**7-epi-Jasmonic acid**

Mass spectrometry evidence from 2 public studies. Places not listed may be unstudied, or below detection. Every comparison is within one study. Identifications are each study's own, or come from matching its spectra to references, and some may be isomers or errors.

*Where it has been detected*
• leaf (Arachis hypogaea) — 1 study

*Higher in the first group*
• wounded (1 h) vs unwounded leaf, both DMSO-treated [leaf 8 of 5- to 6-week-old Arabidopsis thaliana Col-0 plants]: 4.5x (n=4)
• wounded (1 h) vs unwounded leaf 13, both DMSO on leaf 8 [leaf 13 of 5- to 6-week-old Arabidopsis thaliana Col-0 plants]: 3.7x (n=4)